== Metabolite changes in Auxenochlorella pyrenoidosa cells exposed to low-dose florfenicol plus polylactic acid microplastics, compared with microplastics alone ==

Auxenochlorella pyrenoidosa was co-cultured for 60 days with lake-water bacteria in the presence of polylactic acid microplastics, with or without a low concentration of florfenicol. Florfenicol is a phenicol antibiotic that blocks bacterial protein synthesis at the 50S ribosomal subunit and can also act on organellar ribosomes, and it reshapes the bacterial community around the algae. In this study, however, florfenicol alone or with the microplastics promoted rather than inhibited algal growth and metabolism. Algal cells were filtered from the cultures and profiled by untargeted negative-mode LC-MS.

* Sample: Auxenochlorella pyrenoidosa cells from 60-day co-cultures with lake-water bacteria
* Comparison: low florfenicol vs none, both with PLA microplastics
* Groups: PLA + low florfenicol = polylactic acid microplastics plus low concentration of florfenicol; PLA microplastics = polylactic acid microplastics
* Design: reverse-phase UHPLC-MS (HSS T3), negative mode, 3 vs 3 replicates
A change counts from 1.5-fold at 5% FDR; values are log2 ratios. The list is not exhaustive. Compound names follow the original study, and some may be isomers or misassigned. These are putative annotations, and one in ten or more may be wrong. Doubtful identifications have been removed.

Of 68 compounds tested, 12 were higher and 10 lower in “PLA + low florfenicol” than in “PLA microplastics”.

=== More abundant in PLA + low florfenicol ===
name,log2_ratio
Deoxyinosine,+2.6
Glyceric acid,+2.5
Phenylpyruvic acid,+2.0
Hypoxanthine,+1.9
Xanthine,+1.4
Asp-Leu,+1.2
Pentose,+1.1
Gly-Leu,+1.0
Methionine,+1.0
Leu-Val,+1.0
Ascorbic acid,+0.7
4-Hydroxybenzoic acid,+0.7

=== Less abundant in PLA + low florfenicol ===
name,log2_ratio
Citrulline,-6.4
GMP,-2.7
UMP,-2.6
Glutathione disulfide,-1.3
Ornithine,-1.2
Leu-Pro,-1.2
Inosine,-1.0
Tryptophan,-0.9
Glycerol 1-phosphate,-0.8
Pantothenic acid,-0.7

Purine breakdown products rise together (deoxyinosine, hypoxanthine, xanthine), while the nucleotides GMP and UMP and the nucleoside inosine fall, pointing to a shift in purine and nucleotide turnover. The urea cycle intermediates citrulline and ornithine are both lower, though the very large fold for citrulline rests on a weak signal. Because bacteria live in the cultures and their composition changes under florfenicol, part of the shift may come from bacterial metabolism or altered algal–bacterial exchange rather than a direct effect on the algae.